**MG 17:0**

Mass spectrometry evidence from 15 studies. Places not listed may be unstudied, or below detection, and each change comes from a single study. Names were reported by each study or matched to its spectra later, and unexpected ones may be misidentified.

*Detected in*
- feces (Homo sapiens); 4 studies
- colostrum (Homo sapiens); 1 study
- bronchial epithelial lining fluid (Homo sapiens); 1 study
- nasal lavage fluid (Homo sapiens); 1 study
- sputum (Homo sapiens); 1 study
- breast milk (Homo sapiens); 1 study
- PC-3M cells (Homo sapiens); 1 study
- blood serum (Homo sapiens); 1 study
- meconium (Homo sapiens); 1 study
- pancreas (Homo sapiens); 1 study
- milk (Mus musculus); 1 study
- cecal contents (Mus musculus); 1 study
- liver (Mus musculus); 1 study
- cultured cells (Staphylococcus aureus); 1 study
- heart (Sus scrofa); 1 study

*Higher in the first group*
- human PC-3M prostate cancer cells | KMT9α siRNA knockdown vs control siRNA (72 h) | 2.5-fold (n=6)

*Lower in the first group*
- pancreatic tissue from patients with pancreatic ductal adenocarcinoma | PDAC tumor vs non-tumor pancreatic tissue | 2.8-fold (n=33)